Title: S-Adenosylmethionine (entries 1 to 150 of 301)

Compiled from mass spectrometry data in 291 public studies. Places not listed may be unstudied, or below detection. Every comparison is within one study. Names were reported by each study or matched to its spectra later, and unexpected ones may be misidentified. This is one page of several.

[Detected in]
* liver (Mus musculus) | 21 studies
* feces (Mus musculus) | 10 studies
* blood (Homo sapiens) | 7 studies
* urine (Homo sapiens) | 6 studies
* heart (Mus musculus) | 6 studies
* brain (Mus musculus) | 4 studies
* cultured cells (Schizosaccharomyces pombe) | 4 studies
* cultured cells (Staphylococcus aureus) | 4 studies
* HepG2 cells (Homo sapiens) | 3 studies
* red blood cells (Homo sapiens) | 3 studies
* blood plasma (Homo sapiens) | 3 studies
* cecal contents (Mus musculus) | 3 studies
* hippocampus (Mus musculus) | 3 studies
* colon (Mus musculus) | 3 studies
* gastrocnemius muscle (Mus musculus) | 3 studies
* liver (Rattus norvegicus) | 3 studies
* bloodstream form (Trypanosoma brucei) | 3 studies
* leaf (Camellia sinensis) | 2 studies
* cultured cells (Escherichia coli) | 2 studies
* HEK293 cells (Homo sapiens) | 2 studies
* MDA-MB-231 cells (Homo sapiens) | 2 studies
* A549 cells (Homo sapiens) | 2 studies
* AGS cells (Homo sapiens) | 2 studies
* colon (Homo sapiens) | 2 studies
* feces (Homo sapiens) | 2 studies
* breast milk (Homo sapiens) | 2 studies
* THP-1 cells (Homo sapiens) | 2 studies
* cultured cells (Komagataella phaffii) | 2 studies
* intestinal contents (Larimichthys crocea) | 2 studies
* promastigotes (Leishmania donovani) | 2 studies
* RAW264.7 cells (Mus musculus) | 2 studies
* skeletal muscle (Mus musculus) | 2 studies
* liver tumor (Mus musculus) | 2 studies
* cerebral cortex (Mus musculus) | 2 studies
* quadriceps muscle (Mus musculus) | 2 studies
* bone marrow-derived macrophages (Mus musculus) | 2 studies
* liver (Oncorhynchus mykiss) | 2 studies
* longissimus dorsi muscle (Ovis aries) | 2 studies
* cultured cells (Prochlorococcus marinus) | 2 studies
* cultured cells (Saccharomyces cerevisiae) | 2 studies
* cultured cells (Salmonella enterica) | 2 studies
* cultured cells (Acidithiobacillus ferrooxidans) | 1 study
* salivary gland (Aedes aegypti) | 1 study
* leaf (Amaranthus caudatus) | 1 study
* leaf (Amaranthus cruentus) | 1 study
* leaf (Amaranthus hypochondriacus) | 1 study
* leaf (Avena sativa) | 1 study
* coelomic fluid (Azumapecten farreri) | 1 study
* taproot (Beta vulgaris) | 1 study
* brain (Bombus terrestris) | 1 study
* midgut (Bombyx mori) | 1 study
* jejunum (Bos grunniens) | 1 study
* jejunum (Bos grunniens with Escherichia coli) | 1 study
* jejunum (Bos grunniens with Escherichia coli with Pediococcus pentosaceus) | 1 study
* liver (Bos taurus) | 1 study
* whole organism (Caenorhabditis elegans) | 1 study
* young adult (Caenorhabditis elegans) | 1 study
* copepodite (Calanus helgolandicus with Calanus finmarchicus) | 1 study
* cultured cells (Candida albicans) | 1 study
* cultured cells (Candidatus Fonsibacter ubiquis) | 1 study
* skeletal muscle (Capra hircus) | 1 study
* testis (Capra hircus) | 1 study
* ovary (Capra hircus) | 1 study
* cultured cells (Caulobacter vibrioides) | 1 study
* cultured cells (Chaetoceros affinis) | 1 study
* seed (Chenopodium quinoa) | 1 study
* cultured cells (Chlamydomonas reinhardtii) | 1 study
* cultured cells (Chlorella) | 1 study
* Vero cells (Chlorocebus aethiops) | 1 study
* cultured cells (Chromochloris zofingiensis) | 1 study
* fruit pith (Citrus reticulata) | 1 study
* CHO cells (Cricetulus griseus) | 1 study
* root (Cucurbita pepo) | 1 study
* intestinal contents (Cyprinus carpio) | 1 study
* mycelium (Cytospora chrysosperma) | 1 study
* xylem (Dalbergia odorifera) | 1 study
* hemolymph (Drosophila melanogaster) | 1 study
* gut (Eisenia fetida) | 1 study
* brain (Eleutheronema tetradactylum) | 1 study
* liver (Eleutheronema tetradactylum) | 1 study
* biofilm (Enterococcus faecalis) | 1 study
* cultured cells (Enterococcus faecalis) | 1 study
* epidermis (Epinephelus fuscoguttatus x Epinephelus lanceolatus) | 1 study
* hepatopancreas (Eriocheir sinensis) | 1 study
* cultured cells (Fistulifera pelliculosa) | 1 study
* fruit (Fragaria x ananassa) | 1 study
* mycelium (Fusarium oxysporum) | 1 study
* breast muscle (Gallus gallus) | 1 study
* cecum (Gallus gallus) | 1 study
* feces (Gallus gallus) | 1 study
* subcutaneous adipose tissue (Gallus gallus domesticus) | 1 study
* cultured cells (Gephyrocapsa oceanica) | 1 study
* leaf (Ginkgo biloba) | 1 study
* mycelium (Glomerella cingulata) | 1 study
* root (Glycine max) | 1 study
* cultured cells (Hannaella zeae) | 1 study
* erythroblasts (Homo sapiens) | 1 study
* liver (Homo sapiens) | 1 study
* heart (Homo sapiens) | 1 study
* HAP1 cells (Homo sapiens) | 1 study
* colorectal tumor (Homo sapiens) | 1 study
* NCI-H28 cells (Homo sapiens) | 1 study
* vaginal secretion (Homo sapiens) | 1 study
* vagina (Homo sapiens) | 1 study
* HCT116 cells (Homo sapiens) | 1 study
* H1792 cells (Homo sapiens) | 1 study
* colostrum (Homo sapiens) | 1 study
* U2OS cells (Homo sapiens) | 1 study
* dried blood spot (Homo sapiens) | 1 study
* stomach (Homo sapiens) | 1 study
* diabetic foot ulcer (Homo sapiens with Staphylococcus aureus) | 1 study
* THLE-2 cells (Homo sapiens) | 1 study
* HEK293T cells (Homo sapiens) | 1 study
* monocytes (Homo sapiens) | 1 study
* CD14+ monocytes (Homo sapiens) | 1 study
* skin fibroblasts (Homo sapiens) | 1 study
* A549 cells (Homo sapiens with Alphainfluenzavirus influenzae) | 1 study
* pluripotent stem cells (Homo sapiens) | 1 study
* definitive endoderm (Homo sapiens) | 1 study
* kidney (Homo sapiens) | 1 study
* SH-SY5Y cells (Homo sapiens) | 1 study
* gastric cancer cell lines (Homo sapiens) | 1 study
* A2780/DDP cells (Homo sapiens) | 1 study
* Ramos cells (Homo sapiens) | 1 study
* saliva (Homo sapiens) | 1 study
* B cells (Homo sapiens with Human gammaherpesvirus 4) | 1 study
* PC-3M cells (Homo sapiens) | 1 study
* ciPTEC cells (Homo sapiens) | 1 study
* Calu-3 cells (Homo sapiens) | 1 study
* patient-derived xenograft tumor (Homo sapiens with Mus musculus) | 1 study
* breast tumor (Homo sapiens) | 1 study
* SCC13 cells (Homo sapiens) | 1 study
* semen (Homo sapiens) | 1 study
* MCF-7 cells (Homo sapiens) | 1 study
* ciPTEC-14.4 cells (Homo sapiens) | 1 study
* NCI-H295R cells (Homo sapiens) | 1 study
* activated T cells (Homo sapiens) | 1 study
* glioblastoma xenograft (Homo sapiens with Mus musculus) | 1 study
* 22Rv1 cells (Homo sapiens) | 1 study
* ascending aorta (Homo sapiens) | 1 study
* OVCAR-8 cells (Homo sapiens) | 1 study
* 786-O cells (Homo sapiens) | 1 study
* Panc 10.05 cells (Homo sapiens) | 1 study
* ISE6 cells (Ixodes scapularis) | 1 study
* ISE6 cells (Ixodes scapularis with Anaplasma phagocytophilum) | 1 study
* ISE6 cells (Ixodes scapularis with Borrelia burgdorferi) | 1 study
* ISE6 cells (Ixodes scapularis with Rickettsia buchneri) | 1 study
* bud (Lycium barbarum) | 1 study
* anterior insular cortex (Macaca fascicularis) | 1 study
* parietal cortex (Macaca fascicularis) | 1 study